# Diacylglycerols and triacylglycerols detected in the crude synaptosomal (P2) fraction of rat brain

The P2 pellet is the crude membrane fraction left after differential centrifugation of brain homogenate. Besides synaptosomes, it holds myelin, mitochondria and other membranes. Its lipids were analysed by direct-infusion shotgun mass spectrometry, which reports species by total acyl carbons and double bonds, so isomers are not resolved. This page covers only the diacyl- and triacylglycerols seen as ammonium adducts in positive mode.

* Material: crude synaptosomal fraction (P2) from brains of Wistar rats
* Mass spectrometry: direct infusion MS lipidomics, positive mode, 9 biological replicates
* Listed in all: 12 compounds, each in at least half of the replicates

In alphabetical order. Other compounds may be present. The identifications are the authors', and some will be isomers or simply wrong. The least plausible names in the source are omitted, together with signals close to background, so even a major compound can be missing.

| name | found in |
| --- | --- |
| DG 32:0 | 9/9 |
| DG 34:1 | 9/9 |
| DG 36:1 | 9/9 |
| DG 36:4 | 9/9 |
| DG 38:4 | 9/9 |
| TG 48:0 | 9/9 |
| TG 50:0 | 9/9 |
| TG 50:1 | 9/9 |
| TG 52:1 | 9/9 |
| TG 54:4 | 7/9 |
| TG 54:5 | 9/9 |
| TG 54:6 | 9/9 |

Every species is a neutral glycerolipid. The diacylglycerols run from saturated 32:0 to polyunsaturated 38:4, and the triacylglycerols from 48:0 to 54:6. Because the fraction is crude, some of the triacylglycerol may come from non-synaptic membranes or lipid droplets.